**Metabolites identified in Suaeda salsa root exudates by negative-mode LC-MS**

Suaeda salsa is a salt-tolerant halophyte used to remediate saline soil. Pot-grown plants were left uninoculated or given arbuscular mycorrhizal fungi, plant growth-promoting rhizobacteria, or both, and were sampled at several growth stages. For each sample, roots were surface-sterilized and soaked in sterile water for four hours. The filtered solution was concentrated, freeze-dried and analysed by untargeted LC-MS, with compounds named by database matching.

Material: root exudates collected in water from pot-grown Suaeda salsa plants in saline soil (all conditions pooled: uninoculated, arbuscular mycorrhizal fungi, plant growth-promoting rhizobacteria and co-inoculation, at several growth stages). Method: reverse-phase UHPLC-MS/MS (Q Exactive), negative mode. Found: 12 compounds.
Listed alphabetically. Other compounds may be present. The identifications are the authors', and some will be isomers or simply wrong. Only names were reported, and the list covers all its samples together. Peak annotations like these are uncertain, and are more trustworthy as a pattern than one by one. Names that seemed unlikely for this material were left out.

4-Hydroxyphenylacetic acid
alpha-Linolenic acid
Azelaic acid
Guanosine
Inosine
Lauric acid
LPE 16:0
Nonanoic acid
Phenylpyruvic acid
Rhamnose
Suberic acid
Xanthine

The names include purine nucleosides and their breakdown products (guanosine, inosine, xanthine), medium-chain dicarboxylic acids, free fatty acids, a lysophospholipid, rhamnose, and the aromatic acids 4-hydroxyphenylacetic and phenylpyruvic acid. No amounts were given, so nothing can be said about which compounds dominate. Because roots were bleached and then soaked in water, some compounds may have leaked from damaged cells rather than being actively exuded.